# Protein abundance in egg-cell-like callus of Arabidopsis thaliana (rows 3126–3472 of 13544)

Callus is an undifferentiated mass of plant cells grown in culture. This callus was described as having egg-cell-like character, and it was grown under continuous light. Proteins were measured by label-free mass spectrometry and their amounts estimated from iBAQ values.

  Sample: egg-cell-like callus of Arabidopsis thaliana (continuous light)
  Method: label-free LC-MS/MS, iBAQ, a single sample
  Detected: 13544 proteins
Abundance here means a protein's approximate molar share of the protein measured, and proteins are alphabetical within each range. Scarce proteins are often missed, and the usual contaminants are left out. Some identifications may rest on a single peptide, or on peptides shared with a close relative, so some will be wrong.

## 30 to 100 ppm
gene,name
ACBP1,Acyl-CoA-binding domain-containing protein 1
ACD11,Accelerated cell death 11
ACLB-1,ATP-citrate synthase beta chain protein 1
ACP3,"Acyl carrier protein 3, chloroplastic"
ADT6,"Arogenate dehydratase/prephenate dehydratase 6, chloroplastic"
AGAL2,Alpha-galactosidase 2
AHL10,AT-hook motif nuclear-localized protein 10
AOC1,"Allene oxide cyclase 1, chloroplastic"
APUM2,Pumilio homolog 2
ARAC1,Rac-like GTP-binding protein ARAC1
ARAC3,Rac-like GTP-binding protein ARAC3
ARL2,ADP-ribosylation factor-like protein 2
ASK18,SKP1-like protein 18
At1g01730,T1N6.14 protein
At1g03760,Prefoldin chaperone subunit family protein
At1g04290,(thale cress) hypothetical protein
At1g04780,(thale cress) hypothetical protein
At1g05950,DRBM domain-containing protein
At1g06840,Probable LRR receptor-like serine/threonine-protein kinase At1g06840
At1g07040,"2-oxoadipate dioxygenase/decarboxylase, chloroplastic"
At1g07830,Large ribosomal subunit protein uL29m
At1g09740,(thale cress) hypothetical protein
At1g11480,Eukaryotic translation initiation factor-like protein
At1g12200,Flavin-containing monooxygenase FMO GS-OX-like 2
At1g14620,Large ribosomal subunit protein mL46
AT1G15140,
AT1G17100,
At1g21065,Uncharacterized protein At1g21065
At1g21090,(thale cress) hypothetical protein
At1g21630,Calcium-binding EF hand family protein
At1g22660,Polynucleotide adenylyltransferase family protein
At1g26690,Transmembrane emp24 domain-containing protein p24delta9
At1g30240,Uncharacterized protein At1g30240
At1g30470,SIT4 phosphatase-associated family protein
At1g33680,KH domain-containing protein
At1g42440,At1g42440/F7F22_7
At1g44130,Aspartic proteinase Asp1
At1g47380,Probable protein phosphatase 2C 12
At1g51160,Trafficking protein particle complex subunit
At1g52540,non-specific serine/threonine protein kinase
At1g56000,FAD/NAD(P)-binding oxidoreductase family protein
At1g59600,ZCW7
AT1G65540,
At1g67320,Probable DNA primase large subunit
At1g67680,Signal recognition particle subunit SRP72
At1g67980,Putative caffeoyl-CoA O-methyltransferase At1g67980
At1g71430,Uncharacterized protein
At1g71750,Hypoxanthine phosphoribosyltransferase
At1g72020,TonB-dependent heme receptor A
At1g72880,AT1G72880 protein
At1g75150,DNA ligase-like protein
At1g75280,Isoflavone reductase homolog P3
At1g75560,CCHC-type domain-containing protein
At2g01410,NHL domain-containing protein
At2g14835,Expressed protein
At2g16930,50S ribosomal protein L27
At2g18520,"Pentatricopeptide repeat-containing protein At2g18520, mitochondrial"
At2g25270,Uncharacterized protein At2g25270
At2g34970,Translation initiation factor eIF2B subunit epsilon
At2g35736,Uncharacterized protein
At2g35920,DExH-box ATP-dependent RNA helicase DExH1
At2g39725,(thale cress) hypothetical protein
At2g44730,Alcohol dehydrogenase transcription factor Myb/SANT-like family protein
At2g47380,Probable cytochrome c oxidase subunit 5C-1
At3g02770,Putative 4-hydroxy-4-methyl-2-oxoglutarate aldolase 1
At3g03340,Uncharacterized protein At3g03340
At3g04500,(thale cress) hypothetical protein
At3g04820,Pseudouridine synthase family protein
At3g06530,Uncharacterized protein At3g06530
AT3G06670,
At3g07460,Transmembrane protein
At3g10530,BING4 C-terminal domain-containing protein
At3g12640,RNA binding (RRM/RBD/RNP motifs) family protein
At3g13990,GBF-interacting protein 1 N-terminal domain-containing protein
At3g15710,signal peptidase I
At3g16190,Probable inactive nicotinamidase At3g16190
At3g19950,E3 ubiquitin-protein ligase RING1-like
At3g20370,TRAF-like family protein
At3g20800,Cell differentiation protein RCD1 homolog
At3g26770,Alcohol dehydrogenase-like protein
At3g45740,Hydrolase family protein / HAD-superfamily protein
At3g46220,E3 UFM1-protein ligase 1 homolog
At3g47000,Glycosyl hydrolase family protein
At3g47200,UPF0481 protein At3g47200
At3g49320,Metal-dependent protein hydrolase
At3g49601,Pre-mRNA-splicing factor
At3g52390,At3g52390
AT3G52660,
At3g59650,Large ribosomal subunit protein mL43
At3g59980,(thale cress) hypothetical protein
At3g60440,Phosphoglycerate mutase family protein
At3g60510,"3-hydroxyisobutyryl-CoA hydrolase-like protein 1, mitochondrial"
At3g61200,Thioesterase domain-containing protein
At3g61520,"Pentatricopeptide repeat-containing protein At3g61520, mitochondrial"
At3g62010,Metal ion-binding protein
At3g62560,small monomeric GTPase
At3g62810,(thale cress) hypothetical protein
At4g02480,Uncharacterized protein At4g02480
At4g08960,Serine/threonine-protein phosphatase 2A activator
At4g16180,Uncharacterized protein
At4g18465,Probable pre-mRNA-splicing factor ATP-dependent RNA helicase DEAH9
At4g23760,CHCH domain-containing protein
At4g26910,"Dihydrolipoyllysine-residue succinyltransferase component of 2-oxoglutarate dehydrogenase complex 2, mitochondrial"
At4g27350,"Membrane lipoprotein lipid attachment site-like protein, putative (DUF1223)"
At4g28450,DDB1- and CUL4-associated factor 13
At4g29490,Xaa-Pro dipeptidase
AT4G30996,
At4g34480,"Glucan endo-1,3-beta-glucosidase 7"
At4g35360,Pantothenate kinase
At4g38420,AT4G38420 protein
AT4G39960,
At5g02560,Probable histone H2A.4
At5g03905,"Iron-sulfur assembly protein IscA-like 2, mitochondrial"
At5g04910,DNA repair REX1-B protein
At5g05210,AT5g05210/K2A11_8
AT5G06260,
At5g06660,Calcium load-activated calcium channel
At5g06830,CDK5RAP3 protein homolog
At5g10780,ER membrane protein complex subunit 4
At5g10830,(thale cress) hypothetical protein
At5g13560,At5g13560
At5g14600,tRNA (adenine(58)-N(1))-methyltransferase
At5g14710,(thale cress) hypothetical protein
At5g20200,Nucleoporin-like protein
At5g22320,Leucine-rich repeat (LRR) family protein
At5g23830,MD-2-related lipid-recognition domain-containing protein
AT5G26260,
At5g30495,Fcf2 pre-rRNA processing protein
At5g41770,"Crooked neck protein, putative / cell cycle protein"
AT5G42150,
At5g42850,Thioredoxin-like protein Clot
AT5G43460,
At5g45170,Haloacid dehalogenase-like hydrolase (HAD) superfamily protein
AT5G47950,
AT5G48240,
At5g48370,HotDog ACOT-type domain-containing protein
At5g48380,Probably inactive leucine-rich repeat receptor-like protein kinase At5g48380
AT5G50340,
At5g50380,Exocyst subunit Exo70 family protein
At5g51220,Uncharacterized protein At5g51220
AT5G51400,
At5g53045,At5g53043
At5g57370,U4/U6.U5 small nuclear ribonucleoprotein 27kDa protein domain-containing protein
At5g57460,AT5G57460 protein
At5g66550,Maf-like protein
ATXR2,Histone-lysine N-methyltransferase ATXR2
AVPL1,Pyrophosphate-energized membrane proton pump 2
BCCP2,"Biotin carboxyl carrier protein of acetyl-CoA carboxylase 2, chloroplastic"
BRR2C,DExH-box ATP-dependent RNA helicase DExH14
BXL6,Probable beta-D-xylosidase 6
CAF1-7,Probable CCR4-associated factor 1 homolog 7
CALS9,Callose synthase 9
CAMTA5,Calmodulin-binding transcription activator 5
CBP60B,Calmodulin-binding protein 60 B
CDC48E,Cell division control protein 48 homolog E
CLPR1,"ATP-dependent Clp protease proteolytic subunit-related protein 1, chloroplastic"
CLPR2,"ATP-dependent Clp protease proteolytic subunit-related protein 2, chloroplastic"
CML14,Probable calcium-binding protein CML14
CML35,Probable calcium-binding protein CML35
CNX3,"Cyclic pyranopterin monophosphate synthase, mitochondrial"
COG3,Conserved oligomeric Golgi complex subunit 3
COG4,Conserved oligomeric Golgi complex subunit 4
COG6,Conserved oligomeric Golgi complex subunit 6
COG8,Conserved oligomeric Golgi complex subunit 8
COI1,Coronatine-insensitive protein 1
COV1,Protein CONTINUOUS VASCULAR RING 1
CP2,2-oxoglutarate and iron-dependent oxygenase domain-containing protein CP2
CP33,"RNA-binding protein CP33, chloroplastic"
CPK1,Calcium-dependent protein kinase 1
CPN10-1,"10 kDa chaperonin 1, chloroplastic"
CRWN2,Protein CROWDED NUCLEI 2
CURT1D,"Protein CURVATURE THYLAKOID 1D, chloroplastic"
CYP59,Peptidyl-prolyl cis-trans isomerase CYP59
CYP82G1,Dimethylnonatriene synthase
DAD1,Dolichyl-diphosphooligosaccharide--protein glycosyltransferase subunit DAD1
DDB1B,DNA damage-binding protein 1b
DEGP9,Protease Do-like 9
DRP3A,Dynamin-related protein 3A
DWF5,7-dehydrocholesterol reductase
ECA2,"Calcium-transporting ATPase 2, endoplasmic reticulum-type"
EIF4B1,Eukaryotic translation initiation factor 4B1
EIF4G,Eukaryotic translation initiation factor 4G
ELP2,Elongator complex protein 2
EMB1187,Probable ethanolamine kinase
emb2742,
EMB2768,"Tyrosine--tRNA ligase, chloroplastic/mitochondrial"
EPSIN1,Clathrin interactor EPSIN 1
ETFQO,"Electron transfer flavoprotein-ubiquinone oxidoreductase, mitochondrial"
EXO84B,Exocyst complex component EXO84B
EXPA1,Expansin-A1
FAAH,Fatty acid amide hydrolase
FACE1,CAAX prenyl protease 1 homolog
FAD2,Delta(12)-fatty-acid desaturase
FAD6,"Omega-6 fatty acid desaturase, chloroplastic"
FDM5,Factor of DNA methylation 5
FER,Receptor-like protein kinase FERONIA
FTSH1,"ATP-dependent zinc metalloprotease FTSH 1, chloroplastic"
GATA,"Glutamyl-tRNA(Gln) amidotransferase subunit A, chloroplastic/mitochondrial"
GCP2,Gamma-tubulin complex component 2
GG1,Guanine nucleotide-binding protein subunit gamma 1
GLCAK1,Glucuronokinase 1
GLU1,"Ferredoxin-dependent glutamate synthase 1, chloroplastic/mitochondrial"
GMII,Alpha-mannosidase 2
GNTI,"Alpha-1,3-mannosyl-glycoprotein 2-beta-N-acetylglucosaminyltransferase"
GOS12,Golgi SNAP receptor complex member 1-2
GPP1,"(DL)-glycerol-3-phosphatase 1, mitochondrial"
GSTL1,Glutathione S-transferase L1
GSTT1,Glutathione S-transferase T1
GSTZ1,Glutathione S-transferase Z1
GTE4,Transcription factor GTE4
HINT4,Bifunctional adenosine 5'-phosphosulfate phosphorylase/adenylylsulfatase HINT4
HISN5B,"Imidazoleglycerol-phosphate dehydratase 2, chloroplastic"
HLB1,Protein HLB1
HMGCL,"Hydroxymethylglutaryl-CoA lyase, mitochondrial"
HOL3,Probable thiol methyltransferase 2
HOP3,Hsp70-Hsp90 organizing protein 3
HY5,Transcription factor HY5
IMK2,Probably inactive leucine-rich repeat receptor-like protein kinase IMK2
IMPA3,Importin subunit alpha-3
INVE,"Alkaline/neutral invertase E, chloroplastic"
IQD31,Protein IQ-DOMAIN 31
IYO,Transcriptional elongation regulator MINIYO
JMJ25,Lysine-specific demethylase JMJ25
KIN14B,Kinesin-like protein KIN-14B
KIWI,RNA polymerase II transcriptional coactivator KIWI
LIP2,"Octanoyltransferase LIP2, mitochondrial"
LPAT2,1-acyl-sn-glycerol-3-phosphate acyltransferase 2
MCU2,"Calcium uniporter protein 2, mitochondrial"
MDC12.19,Protein GET4
MKK2,Mitogen-activated protein kinase kinase 2
MKK4,Mitogen-activated protein kinase kinase 4
MOS2,Protein MOS2
MOS4,Pre-mRNA-splicing factor SPF27 homolog
MSH2,DNA mismatch repair protein MSH2
MTP1,Metal tolerance protein 1
NAR1,Protein NAR1
NBR1,Protein NBR1 homolog
NDB1,"External alternative NAD(P)H-ubiquinone oxidoreductase B1, mitochondrial"
NDT2,"Nicotinamide adenine dinucleotide transporter 2, mitochondrial"
NF-YB11,DNA polymerase II subunit B4
NFYB2,Nuclear transcription factor Y subunit B-2
NMT1,Phosphoethanolamine N-methyltransferase 1
NSRA,Nuclear speckle RNA-binding protein A
NTL9,Protein NTM1-like 9
NTRC,NADPH-dependent thioredoxin reductase 3
NUP107,Nuclear pore complex protein NUP107
NUP205,Nuclear pore complex protein NUP205
OEP161,"Outer envelope pore protein 16-1, chloroplastic"
OEP64,"Outer envelope protein 64, chloroplastic"
OEP80,"Outer envelope protein 80, chloroplastic"
OVA4,"Tryptophan--tRNA ligase, chloroplastic/mitochondrial"
OXA1,Mitochondrial inner membrane protein OXA1
P4H2,Prolyl 4-hydroxylase 2
P4H7,Probable prolyl 4-hydroxylase 7
P58IPK,DnaJ protein P58IPK homolog
PA200,Proteasome activator subunit 4
PAB5,Polyadenylate-binding protein 5
PAE5,Pectin acetylesterase 5
PAH1,Phosphatidate phosphatase PAH1
PAHX,Phytanoyl-CoA dioxygenase
PAL4,Phenylalanine ammonia-lyase 4
PANK2,Pantothenate kinase 2
PAP29,Probable inactive purple acid phosphatase 29
PDIL1-6,Protein disulfide isomerase-like 1-6
PDIL5-1,Protein disulfide-isomerase 5-1
PDLP1,Plasmodesmata-located protein 1
PDR2,Probable manganese-transporting ATPase PDR2
PDS,"15-cis-phytoene desaturase, chloroplastic/chromoplastic"
PER70,Peroxidase 70
PEX14,Peroxisomal membrane protein PEX14
PFP-BETA2,Pyrophosphate--fructose 6-phosphate 1-phosphotransferase subunit beta 2
PHYB,Phytochrome B
PPC4-2,Probable protein phosphatase 2C 21
PRA1B4,PRA1 family protein B4
PRS2,"Ribose-phosphate pyrophosphokinase 2, chloroplastic"
PSD3,Phosphatidylserine decarboxylase proenzyme 3
PSI3,Protein PSK SIMULATOR 3
RABA1D,Ras-related protein RABA1d
RABG3C,Ras-related protein RABG3c
RD19C,Probable cysteine protease RD19C
REIL2,Cytoplasmic 60S subunit biogenesis factor REI1 homolog 2
RFC1,Replication factor C subunit 1
RGTB1,Geranylgeranyl transferase type-2 subunit beta 1
RH24,DEAD-box ATP-dependent RNA helicase 24
RH26,DEAD-box ATP-dependent RNA helicase 26
RH30,DEAD-box ATP-dependent RNA helicase 30
RH42,DEAD-box ATP-dependent RNA helicase 42
RKD2,Protein RKD2
RLK902,Probable inactive receptor kinase RLK902
RNJ,Ribonuclease J
RPL12C,Large ribosomal subunit protein bL12cx
rpl14,Large ribosomal subunit protein uL14c
RPL18AC,Large ribosomal subunit protein eL20x
RPL24A,Large ribosomal subunit protein eL24z
rps3,Small ribosomal subunit protein uS3c
RRP45B,Exosome complex component RRP45B
S-ACP-DES5,"Stearoyl-[acyl-carrier-protein] 9-desaturase 5, chloroplastic"
SCL33,Serine/arginine-rich SC35-like splicing factor SCL33
SDH2-2,"Succinate dehydrogenase [ubiquinone] iron-sulfur subunit 2, mitochondrial"
SEC15B,Exocyst complex component SEC15B
SEC1A,Berberine bridge enzyme-like 1
SEC23B,Protein transport protein SEC23 B
SEC5A,Exocyst complex component SEC5A
SMC1,Structural maintenance of chromosomes protein 1
SMU2,Suppressor of mec-8 and unc-52 protein homolog 2
SPPL1,Signal peptide peptidase-like 1
SRPK4,
STKL1,Transcription factor STKL1
STR18,Thiosulfate sulfurtransferase 18
STT3A,Dolichyl-diphosphooligosaccharide--protein glycosyltransferase subunit STT3A
SUN1,SUN domain-containing protein 1
SWA1,Protein SLOW WALKER 1
SWA2,Protein SLOW WALKER 2
SYD,Chromatin structure-remodeling complex protein SYD
TAAC,"Thylakoid ADP,ATP carrier protein, chloroplastic"
TFCE,Tubulin-folding cofactor E
TFIIB2,Transcription initiation factor IIB-2
TFIIS,Transcription elongation factor TFIIS
TIR,Toll/interleukin-1 receptor-like protein
TMK4,Receptor-like kinase TMK4
TOZ,Protein TORMOZ EMBRYO DEFECTIVE
TPR4,Topless-related protein 4
TRM11,
TRPA1,Tryptophan synthase alpha chain
TYRAAT2,"Arogenate dehydrogenase 2, chloroplastic"
UBA2B,UBP1-associated protein 2B
UBC4,Ubiquitin-conjugating enzyme E2 4
UBP2,Ubiquitin carboxyl-terminal hydrolase 2
UBP5,Ubiquitin carboxyl-terminal hydrolase 5
UGT80A2,Sterol 3-beta-glucosyltransferase UGT80A2
UPF3,Regulator of nonsense transcripts UPF3
URT1,UTP:RNA uridylyltransferase 1
UXS5,UDP-glucuronic acid decarboxylase 5
VAMP727,Vesicle-associated membrane protein 727
VCL1,Protein VACUOLELESS1
VCR,Varicose-related protein
VPS11,Vacuolar protein-sorting-associated protein 11 homolog
VPS26A,Vacuolar protein sorting-associated protein 26A
VPS52,Vacuolar protein sorting-associated protein 52 A
VPS53,Vacuolar protein sorting-associated protein 53 A
VPS9A,Vacuolar protein sorting-associated protein 9A
VQ22,VQ motif-containing protein 22
WDL5,Protein WVD2-like 5
WNK11,Probable serine/threonine-protein kinase WNK11
XDH1,Xanthine dehydrogenase 1
XTH19,Xyloglucan endotransglucosylase/hydrolase protein 19
XTH25,Probable xyloglucan endotransglucosylase/hydrolase protein 25